**Arabidopsis thaliana med18 mutant versus wild-type Col-0 leaves 72 hours after Pseudomonas syringae infection (LC-MS negative mode)**

Wild-type Col-0 and med18 Arabidopsis plants were infiltrated with Pseudomonas syringae pv. tomato DC3000 and leaves were collected three days later. MED18 is a head-module subunit of Mediator, the co-regulator that links transcription factors to RNA polymerase II. Metabolites were profiled by reverse-phase LC-MS in negative ion mode.

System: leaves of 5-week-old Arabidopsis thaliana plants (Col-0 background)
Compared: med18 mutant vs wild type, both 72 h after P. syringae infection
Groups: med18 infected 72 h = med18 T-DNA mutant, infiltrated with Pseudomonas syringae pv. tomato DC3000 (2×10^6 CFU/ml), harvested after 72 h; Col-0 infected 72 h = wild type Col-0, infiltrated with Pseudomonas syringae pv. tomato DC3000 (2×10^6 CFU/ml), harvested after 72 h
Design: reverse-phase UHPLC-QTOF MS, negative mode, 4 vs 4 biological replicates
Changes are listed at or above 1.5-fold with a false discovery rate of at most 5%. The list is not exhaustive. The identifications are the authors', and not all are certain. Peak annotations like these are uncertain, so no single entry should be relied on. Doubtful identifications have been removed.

Of 33 compounds compared, 4 were higher and 5 lower in “med18 infected 72 h” than in “Col-0 infected 72 h”.

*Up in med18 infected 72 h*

| metabolite | fold change | consistent replicates |
| --- | --- | --- |
| Glucobrassicin | 4.5x | 4/4 |
| 2-Hydroxypalmitic acid | 3.8x | 4/4 |
| Salicylic acid | 1.8x | 4/4 |
| Glutaric acid | 1.7x | 4/4 |

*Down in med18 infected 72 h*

| molecule | fold change | consistent replicates |
| --- | --- | --- |
| Neoglucobrassicin | 2.2x | 4/4 |
| Aspartic acid | 2.1x | 4/4 |
| 7-epi-12-Hydroxyjasmonic acid glucoside | 1.6x | 4/4 |
| Jasmonic acid | 1.6x | 4/4 |
| AMP | 1.6x | 4/4 |

The indole glucosinolates glucobrassicin and neoglucobrassicin move in opposite directions, with glucobrassicin higher and neoglucobrassicin lower in the mutant. Jasmonic acid and its hydroxylated glucoside are both somewhat lower.